Brevifolincarboxylic acid

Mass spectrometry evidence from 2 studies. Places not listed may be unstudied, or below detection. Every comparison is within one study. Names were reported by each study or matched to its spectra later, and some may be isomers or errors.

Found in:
fruit (Fragaria x ananassa) [1 study]

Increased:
white vs full red stage, FaCMT3 mutant fruit — fruit of cultivated strawberry (Fragaria x ananassa 'Benihoppe') — 2.6x (n=6)

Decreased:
70 vs 30 days after pollination — exocarp of developing Juglans mandshurica fruit — 2.1x (n=3)
90 vs 30 days after pollination — exocarp of developing Juglans mandshurica fruit — 2.5x (n=3)